# Phosphatidylcholine species in MERS-CoV-infected human Calu-3 cells with and without AM580

Human Calu-3 lung adenocarcinoma cells were infected with MERS-CoV at a multiplicity of infection of 2 and kept for 24 hours in serum-free DMEM, either with or without AM580. AM580 is a synthetic retinoid long known as an RAR-α agonist, but its antiviral activity was found not to depend on RAR-α. Instead, it blocked replication of several viruses by interfering with SREBP, the transcription factor that drives cholesterol and fatty-acid synthesis. Cellular lipids were extracted and profiled by reversed-phase liquid chromatography–mass spectrometry.

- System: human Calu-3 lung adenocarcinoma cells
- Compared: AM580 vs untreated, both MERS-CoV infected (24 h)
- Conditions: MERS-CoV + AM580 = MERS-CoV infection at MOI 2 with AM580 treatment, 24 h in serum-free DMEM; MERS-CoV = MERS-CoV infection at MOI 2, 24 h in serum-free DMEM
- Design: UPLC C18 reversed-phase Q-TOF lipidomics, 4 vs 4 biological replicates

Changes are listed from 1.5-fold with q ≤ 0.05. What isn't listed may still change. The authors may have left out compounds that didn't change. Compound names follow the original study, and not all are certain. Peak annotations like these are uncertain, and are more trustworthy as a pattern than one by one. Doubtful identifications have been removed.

Of 5 compounds compared, 3 were higher and 1 lower in “MERS-CoV + AM580” than in “MERS-CoV”.

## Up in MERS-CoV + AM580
- PC 16:1_18:2	4.2x, 4/4 agree
- PC 14:0_14:0	2.8x, 4/4 agree
- PC 16:1_16:1	2x, 4/4 agree

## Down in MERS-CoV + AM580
- PC 18:1_20:1	3.6x, 4/4 agree

The changes run opposite to those caused by infection. Treated cells had more of the 16:1- and 14:0-containing phosphatidylcholines and less PC 18:1_20:1, so for these lipids they resembled uninfected cells. Part of this difference may therefore reflect reduced viral replication rather than a direct effect of the drug on lipid synthesis. Only a small set of lipids preselected as changing was deposited.